== Time course of lipid mediators in mouse bronchoalveolar lavage fluid during influenza A PR8 infection ==

C57BL/6 mice were infected intranasally with influenza A/Puerto Rico/8/34 (H1N1), a mouse-adapted strain that causes severe lung disease. Bronchoalveolar lavage fluid was collected 3, 6, 9 and 11 days after infection, and from PBS mock-infected mice at day 11. A targeted panel of eicosanoids and other oxidized fatty acids was measured by LC-MS/MS with stable isotope dilution.

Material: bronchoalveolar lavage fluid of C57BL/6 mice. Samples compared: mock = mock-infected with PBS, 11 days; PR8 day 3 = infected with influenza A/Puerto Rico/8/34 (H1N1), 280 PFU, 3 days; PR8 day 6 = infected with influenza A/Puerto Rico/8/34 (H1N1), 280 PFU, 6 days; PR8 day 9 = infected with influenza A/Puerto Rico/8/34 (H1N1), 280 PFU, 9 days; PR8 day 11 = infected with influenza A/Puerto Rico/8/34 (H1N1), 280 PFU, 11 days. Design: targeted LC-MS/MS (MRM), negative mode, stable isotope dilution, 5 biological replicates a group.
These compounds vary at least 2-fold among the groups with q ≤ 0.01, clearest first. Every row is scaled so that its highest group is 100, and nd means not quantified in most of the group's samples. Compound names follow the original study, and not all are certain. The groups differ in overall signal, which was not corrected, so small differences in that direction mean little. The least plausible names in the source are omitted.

• Adrenic acid [mock = 2, PR8 day 3 = 12, PR8 day 6 = 56, PR8 day 9 = 100, PR8 day 11 = 16]
• 9,10-EpOME [mock = 5, PR8 day 3 = 6, PR8 day 6 = 40, PR8 day 9 = 100, PR8 day 11 = 6]
• 20-HDoHE [mock = 3, PR8 day 3 = 16, PR8 day 6 = 42, PR8 day 9 = 100, PR8 day 11 = 38]
• 11-HDoHE [mock = 3, PR8 day 3 = 11, PR8 day 6 = 61, PR8 day 9 = 100, PR8 day 11 = 39]
• 18-HETE [mock = 3, PR8 day 3 = 9, PR8 day 6 = 62, PR8 day 9 = 100, PR8 day 11 = 38]
• 19,20-DiHDPA [mock = 5, PR8 day 3 = 27, PR8 day 6 = 40, PR8 day 9 = 100, PR8 day 11 = 37]
• 16-HDoHE [mock = 6, PR8 day 3 = 18, PR8 day 6 = 58, PR8 day 9 = 100, PR8 day 11 = 44]
• 14,15-DiHETrE [mock = 7, PR8 day 3 = 9, PR8 day 6 = 24, PR8 day 9 = 100, PR8 day 11 = 21]
• 19(20)-EpDPE [mock = 6, PR8 day 3 = 34, PR8 day 6 = 96, PR8 day 9 = 100, PR8 day 11 = 44]
• 9-HODE [mock = 6, PR8 day 3 = 11, PR8 day 6 = 48, PR8 day 9 = 100, PR8 day 11 = 13]
• 5,6-DHET [mock = 4, PR8 day 3 = 27, PR8 day 6 = 53, PR8 day 9 = 100, PR8 day 11 = 46]
• 11,12-DiHETrE [mock = 9, PR8 day 3 = 11, PR8 day 6 = 38, PR8 day 9 = 100, PR8 day 11 = 31]
• 13-HODE [mock = 10, PR8 day 3 = 11, PR8 day 6 = 62, PR8 day 9 = 100, PR8 day 11 = 29]
• 11-HETE [mock = 8, PR8 day 3 = 38, PR8 day 6 = 100, PR8 day 9 = 79, PR8 day 11 = 24]
• 12,13-EpOME [mock = 12, PR8 day 3 = 12, PR8 day 6 = 55, PR8 day 9 = 100, PR8 day 11 = 19]
• 16(17)-EpDPE [mock = 6, PR8 day 3 = 23, PR8 day 6 = 94, PR8 day 9 = 100, PR8 day 11 = 46]
• LTE4 [mock = 5, PR8 day 3 = 22, PR8 day 6 = 100, PR8 day 9 = 52, PR8 day 11 = 60]
• Prostaglandin E2 [mock = 25, PR8 day 3 = 100, PR8 day 6 = 62, PR8 day 9 = 33, PR8 day 11 = 9]
• 12-HHTrE [mock = 10, PR8 day 3 = 34, PR8 day 6 = 100, PR8 day 9 = 32, PR8 day 11 = 7]
• 12-HETE [mock = 17, PR8 day 3 = 14, PR8 day 6 = 100, PR8 day 9 = 51, PR8 day 11 = 18]
• 13,14-Dihydro-15-keto-PGE2 [mock = 14, PR8 day 3 = 42, PR8 day 6 = 100, PR8 day 9 = 55, PR8 day 11 = 24]
• 5-HEPE [mock = 10, PR8 day 3 = 41, PR8 day 6 = 100, PR8 day 9 = 86, PR8 day 11 = 50]
• 6-keto-Prostaglandin F1alpha [mock = 15, PR8 day 3 = 13, PR8 day 6 = 100, PR8 day 9 = 40, PR8 day 11 = 7]
• 12-HEPE [mock = 22, PR8 day 3 = 18, PR8 day 6 = 100, PR8 day 9 = 93, PR8 day 11 = 21]
• Prostaglandin E1 [mock = 12, PR8 day 3 = 40, PR8 day 6 = 41, PR8 day 9 = 53, PR8 day 11 = 100]

Most varying mediators, including adrenic acid, linoleic acid epoxides and many DHA-derived hydroxy products, peak at day 9, whereas prostaglandin E2 peaks at day 3 and 12-HHTrE, 12-HETE and 6-keto-PGF1alpha peak at day 6. Prostaglandin E1 is instead highest at day 11. Infected lungs leak plasma and recruit inflammatory cells into the airspace, so part of the rise in lavage fluid may reflect exudate and cell influx, and mock mice were sampled only at day 11.